Tauro-muricholic acid

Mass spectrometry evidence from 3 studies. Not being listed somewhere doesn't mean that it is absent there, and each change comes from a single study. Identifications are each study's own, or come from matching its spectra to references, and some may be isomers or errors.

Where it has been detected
• colon contents (Mus musculus); 1 study
• liver (Mus musculus); 1 study
• feces (Mus musculus); 1 study